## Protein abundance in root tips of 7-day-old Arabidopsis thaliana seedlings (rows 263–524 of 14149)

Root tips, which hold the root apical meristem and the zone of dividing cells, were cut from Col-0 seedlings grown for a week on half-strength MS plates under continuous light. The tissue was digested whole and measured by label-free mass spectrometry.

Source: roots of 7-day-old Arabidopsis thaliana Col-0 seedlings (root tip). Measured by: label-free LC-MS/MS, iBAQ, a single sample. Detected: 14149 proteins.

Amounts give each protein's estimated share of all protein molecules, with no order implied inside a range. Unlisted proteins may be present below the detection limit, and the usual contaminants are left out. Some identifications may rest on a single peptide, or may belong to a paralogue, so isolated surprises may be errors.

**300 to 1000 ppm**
Symbol	Protein
AAC2	ADP,ATP carrier protein 2, mitochondrial
AAE3	Oxalate--CoA ligase
ACLB-2	ATP-citrate synthase beta chain protein 2
ACO1	Aconitate hydratase 1
ACR12	ACT domain-containing protein ACR12
ADF3	Actin-depolymerizing factor 3
ADK2	Adenosine kinase 2
AGT2	Alanine--glyoxylate aminotransferase 2 homolog 1, mitochondrial
AKR2B	Ankyrin repeat domain-containing protein 2B
AMC4	Metacaspase-4
ANN2	Annexin D2
APA1	Aspartic proteinase A1
ASP1	Aspartate aminotransferase, mitochondrial
ASP2	Aspartate aminotransferase, cytoplasmic isozyme 1
ASP3	Aspartate aminotransferase 3, chloroplastic
ASP5	Aspartate aminotransferase, chloroplastic
AT1G03220	
At1g04040	At1g04040/F21M11_2
At1g04170	protein-synthesizing GTPase
At1g09640	Probable elongation factor 1-gamma 1
At1g09740	(thale cress) hypothetical protein
At1g14810	Semialdehyde dehydrogenase family protein
At1g15320	Seed dormancy control protein
At1g23190	Probable phosphoglucomutase, cytoplasmic 1
At1g58270	Expressed protein
AT1G70770	
At1g78850	EP1-like glycoprotein 3
At2g20360	NADH dehydrogenase [ubiquinone] 1 alpha subcomplex subunit 9, mitochondrial
At2g20760	Clathrin light chain 1
At2g21620	(thale cress) hypothetical protein
At2g27330	At2g27330
At2g36580	Pyruvate kinase
At2g43610	Endochitinase At2g43610
At3g07230	Wound-induced basic protein
AT3G07480	
At3g08030	Uncharacterized protein At3g08030
At3g13930	Dihydrolipoyllysine-residue acetyltransferase component 2 of pyruvate dehydrogenase complex, mitochondrial
At3g17020	AT3g17020/K14A17_14
At3g17940	Aldose 1-epimerase
At3g20370	TRAF-like family protein
At3g22845	Transmembrane emp24 domain-containing protein p24beta3
At3g48140	(thale cress) hypothetical protein
At3g52300	ATP synthase subunit d, mitochondrial
At3g62120	Proline--tRNA ligase, cytoplasmic
At4g02580	NADH dehydrogenase [ubiquinone] flavoprotein 2, mitochondrial
AT4G12520	
AT4G16450	
At4g24830	Argininosuccinate synthase, chloroplastic
At4g28440	Uncharacterized protein At4g28440
At4g30010	AT4g30010/F6G3_40
At4g31340	Uncharacterized protein At4g31340
At4g31480	Coatomer subunit beta-1
At4g34450	Coatomer subunit gamma
At5g05010	Coatomer subunit delta
At5g08300	Succinate--CoA ligase [ADP-forming] subunit alpha-1, mitochondrial
At5g08530	NADH dehydrogenase [ubiquinone] flavoprotein 1, mitochondrial
At5g20950	Beta-D-glucan exohydrolase-like protein
At5g23830	MD-2-related lipid-recognition domain-containing protein
At5g27470	Serine--tRNA ligase, cytoplasmic
AT5G44020	
At5g52840	Probable NADH dehydrogenase [ubiquinone] 1 alpha subcomplex subunit 5, mitochondrial
AT5G56350	
ATJ3	Chaperone protein dnaJ 3
ATOZI1	
AXS2	UDP-D-apiose/UDP-D-xylose synthase 2
BTR1	Protein BTR1
CBR1	NADH--cytochrome b5 reductase 1
CBR2	NADH-cytochrome b5 reductase-like protein
CBSX3	CBS domain-containing protein CBSX3, mitochondrial
CCaP1	Cytosolic calcium-binding protein 1
CCT1	T-complex protein 1 subunit alpha
CCT2	T-complex protein 1 subunit beta
CCT3	T-complex protein 1 subunit gamma
CCT4	T-complex protein 1 subunit delta
CCT5	T-complex protein 1 subunit epsilon
CCT6B	T-complex protein 1 subunit zeta 2
CCT7	T-complex protein 1 subunit eta
CCT8	T-complex protein 1 subunit theta
CHC2	Clathrin heavy chain 2
COX6B-1	Cytochrome c oxidase subunit 6b-1
CPK3	Calcium-dependent protein kinase 3
CPN60B1	Chaperonin 60 subunit beta 1, chloroplastic
CRT1	Calreticulin-1
CSD1	Superoxide dismutase [Cu-Zn] 1
CSY4	Citrate synthase 4, mitochondrial
CWINV1	Beta-fructofuranosidase, insoluble isoenzyme CWINV1
CYP19-3	Peptidyl-prolyl cis-trans isomerase CYP19-3
CYP20-1	Peptidyl-prolyl cis-trans isomerase CYP20-1
CYP73A5	Trans-cinnamate 4-monooxygenase
CYS1	Cysteine proteinase inhibitor 1
CYTB5-D	Cytochrome B5 isoform D
DHAR2	Glutathione S-transferase DHAR2
DIR16	Dirigent protein 16
DIR6	Dirigent protein 6
DOX1	Alpha-dioxygenase 1
EMB1467	NADH dehydrogenase [ubiquinone] iron-sulfur protein 1, mitochondrial
ENO1	Enolase 1, chloroplastic
F3H	Naringenin,2-oxoglutarate 3-dioxygenase
FBA3	Fructose-bisphosphate aldolase 3, chloroplastic
FD3	Ferredoxin-3, chloroplastic
FKBP15-1	Peptidyl-prolyl cis-trans isomerase FKBP15-1
FKBP62	Peptidyl-prolyl cis-trans isomerase FKBP62
FLA2	Fasciclin-like arabinogalactan protein 2
FLA8	Fasciclin-like arabinogalactan protein 8
FLS1	Flavonol synthase/flavanone 3-hydroxylase
GAD1	Glutamate decarboxylase 1
GAMMACA3	Gamma carbonic anhydrase 3, mitochondrial
GAMMACAL1	Gamma carbonic anhydrase-like 1, mitochondrial
GAPCP1	Glyceraldehyde-3-phosphate dehydrogenase GAPCP1, chloroplastic
GDCST	Aminomethyltransferase, mitochondrial
GDI1	Guanosine nucleotide diphosphate dissociation inhibitor 1
GDI2	Guanosine nucleotide diphosphate dissociation inhibitor 2
GLDP1	Glycine dehydrogenase (decarboxylating) 1, mitochondrial
GLN2	Glutamine synthetase, chloroplastic/mitochondrial
GLT1	Glutamate synthase 1 [NADH], chloroplastic
GPX2	Probable glutathione peroxidase 2
GRF4	14-3-3-like protein GF14 phi
GRXC4	Glutaredoxin-C4
GSDA	Guanosine deaminase
GSH1	Glutamate--cysteine ligase, chloroplastic
GSTU25	Glutathione S-transferase U25
HAC1	Protein HIGH ARSENIC CONTENT 1, mitochondrial
HINT1	Adenylylsulfatase HINT1
HMGS	Hydroxymethylglutaryl-CoA synthase
HS1	Stress-response A/B barrel domain-containing protein HS1
HSP70-10	Heat shock 70 kDa protein 10, mitochondrial
HSP70-9	Heat shock 70 kDa protein 9, mitochondrial
HTR2	Histone H3.1
IDH5	Isocitrate dehydrogenase [NAD] catalytic subunit 5, mitochondrial
IIL1	3-isopropylmalate dehydratase large subunit, chloroplastic
JAL33	Jacalin-related lectin 33
KAS1	3-oxoacyl-[acyl-carrier-protein] synthase I, chloroplastic
KTI5	Kunitz trypsin inhibitor 5
LACS4	Long chain acyl-CoA synthetase 4
LAP1	Leucine aminopeptidase 1
LPD1	Dihydrolipoyl dehydrogenase 1, mitochondrial
LTA2	Dihydrolipoyllysine-residue acetyltransferase component 4 of pyruvate dehydrogenase complex, chloroplastic
MDAR1	Monodehydroascorbate reductase 1, peroxisomal
ML3	MD-2-related lipid-recognition protein 3
MLP329	MLP-like protein 329
MOD1	Enoyl-[acyl-carrier-protein] reductase [NADH], chloroplastic
MP3	Probable steroid-binding protein 3
MUR1	GDP-mannose 4,6 dehydratase 2
MVD1	Diphosphomevalonate decarboxylase MVD1, peroxisomal
NADP-ME2	NADP-dependent malic enzyme 2
NDPK3	Nucleoside diphosphate kinase III, chloroplastic/mitochondrial
NIR1	Ferredoxin--nitrite reductase, chloroplastic
NIT1	Nitrilase 1
NOP5-2	Probable nucleolar protein 5-2
NOP56	
NSP4	Thiohydroximate-O-sulfate sulfur/sulfate-lyase (nitrile-forming) NSP4
NTF2B	Nuclear transport factor 2B
NUCL1	Nucleolin 1
OST48	Dolichyl-diphosphooligosaccharide--protein glycosyltransferase 48 kDa subunit
PAB1	Proteasome subunit alpha type-2-A
PAB2	Polyadenylate-binding protein 2
PAB8	Polyadenylate-binding protein 8
PAD1	Proteasome subunit alpha type-7-A
PAE1	Proteasome subunit alpha type-5-A
PAF1	Proteasome subunit alpha type-1-A
PAG1	Proteasome subunit alpha type-3
PAP26	Bifunctional purple acid phosphatase 26
PATL2	Patellin-2
PBA1	Proteasome subunit beta type-6
PBF1	Proteasome subunit beta type-1
PBG1	Proteasome subunit beta type-4
PCNA	Proliferating cellular nuclear antigen 1
PDH-E1 ALPHA	Pyruvate dehydrogenase E1 component subunit alpha-3, chloroplastic
PDIL1-3	Protein disulfide isomerase-like 1-3
PDIL1-4	Protein disulfide isomerase-like 1-4
PED1	3-ketoacyl-CoA thiolase 2, peroxisomal
PELPK1	Protein PELPK1
PER22	Peroxidase 22
PER32	Peroxidase 32
PER39	Peroxidase 39
PER44	Peroxidase 44
PER72	Peroxidase 72
PFP-ALPHA1	Pyrophosphate--fructose 6-phosphate 1-phosphotransferase subunit alpha 1
PFP-ALPHA2	Pyrophosphate--fructose 6-phosphate 1-phosphotransferase subunit alpha 2
PFP-BETA1	Pyrophosphate--fructose 6-phosphate 1-phosphotransferase subunit beta 1
PHB3	Prohibitin-3, mitochondrial
PIP1-2	Aquaporin PIP1-2
PIP1-3	Aquaporin PIP1-3
PIP2-7	Aquaporin PIP2-7
PKP2	Plastidial pyruvate kinase 2
PLAT1	PLAT domain-containing protein 1
PMDH1	Malate dehydrogenase 1, peroxisomal
POP2	Gamma-aminobutyrate transaminase POP2, mitochondrial
PPC1	Phosphoenolpyruvate carboxylase 1
PPI1	Proton pump-interactor 1
PRXIIE	Peroxiredoxin-2E, chloroplastic
PRXIIF	Peroxiredoxin-2F, mitochondrial
PYD1	Dihydropyrimidine dehydrogenase (NADP(+)), chloroplastic
PYRE-F	Uridine 5'-monophosphate synthase
QCR9	Cytochrome b-c1 complex subunit 9, mitochondrial
RABC1	Ras-related protein RABC1
RABD2B	Ras-related protein RABD2b
RACK1C	Small ribosomal subunit protein RACK1x
RBP45A	Polyadenylate-binding protein RBP45A
RBP45B	Polyadenylate-binding protein RBP45B
RD21A	Cysteine proteinase RD21A
RD21B	Probable cysteine protease RD21B
RFNR1	Ferredoxin--NADP reductase, root isozyme 1, chloroplastic
RFNR2	Ferredoxin--NADP reductase, root isozyme 2, chloroplastic
RGP1	UDP-arabinopyranose mutase 1
RHM1	Trifunctional UDP-glucose 4,6-dehydratase/UDP-4-keto-6-deoxy-D-glucose 3,5-epimerase/UDP-4-keto-L-rhamnose-reductase RHM1
RPL13AA	Large ribosomal subunit protein uL13z
RPL13AB	Large ribosomal subunit protein uL13y
RPL14A	Large ribosomal subunit protein eL14z
RPL19A	Large ribosomal subunit protein eL19x
RPL19B	Large ribosomal subunit protein eL19z
RPL19C	Large ribosomal subunit protein eL19y
RPL27C	Large ribosomal subunit protein eL27x
RPL32B	Large ribosomal subunit protein eL32y
RPL34A	Large ribosomal subunit protein eL34z
RPL36A	Large ribosomal subunit protein eL36z
RPL4A	Large ribosomal subunit protein uL4z
RPL7C	Large ribosomal subunit protein uL30x
RPL9D	Large ribosomal subunit protein uL6x
RPN11	26S proteasome non-ATPase regulatory subunit 14 homolog
RPN2	Dolichyl-diphosphooligosaccharide--protein glycosyltransferase subunit 2
RPN6	26S proteasome non-ATPase regulatory subunit 11 homolog
RPS10B	Small ribosomal subunit protein eS10y
RPS10C	Small ribosomal subunit protein eS10x
RPS14A	Small ribosomal subunit protein uS11z
RPS16C	Small ribosomal subunit protein uS9x
RPS20B	Small ribosomal subunit protein uS10y
RPS3AA	Small ribosomal subunit protein eS1z
RPS7A	Small ribosomal subunit protein eS7z
RPS7B	Small ribosomal subunit protein eS7y
RPT1A	26S proteasome regulatory subunit 7 homolog A
RPT3	26S proteasome regulatory subunit 6B homolog
RPT5B	26S proteasome regulatory subunit 6A homolog B
SAR1A	Small COPII coat GTPase SAR1A
SBT1.8	Subtilisin-like protease SBT1.8
SBT4.12	Subtilisin-like protease SBT4.12
SCP2	Sterol carrier protein 2
SDH2-1	Succinate dehydrogenase [ubiquinone] iron-sulfur subunit 1, mitochondrial
SDH6	Succinate dehydrogenase subunit 6, mitochondrial
SEC61G2	
SIR	Assimilatory sulfite reductase (ferredoxin), chloroplastic
SMD1B	Small nuclear ribonucleoprotein SmD1b
SPDSYN1	Spermidine synthase 1
TEB	Protein TEEBE
TIF3F1	Eukaryotic translation initiation factor 3 subunit F
TIF3K1	Eukaryotic translation initiation factor 3 subunit K
TIM	Triosephosphate isomerase, chloroplastic
TMN9	Transmembrane 9 superfamily member 9
TS1	Threonine synthase 1, chloroplastic
TSN1	Ribonuclease TUDOR 1
TUBA3	
TUBB4	Tubulin beta-4 chain
TUBB6	Tubulin beta-6 chain
UCR1-1	Cytochrome b-c1 complex subunit Rieske-1, mitochondrial
UCRY	Cytochrome b-c1 complex subunit 10, mitochondrial
UGD2	UDP-glucose 6-dehydrogenase 2
UGP1	UTP--glucose-1-phosphate uridylyltransferase 1
UMK3	UMP-CMP kinase 3
UXS2	UDP-glucuronic acid decarboxylase 2
UXS3	UDP-glucuronic acid decarboxylase 3
VHA-C	V-type proton ATPase subunit C
YMF19	ATP synthase protein YMF19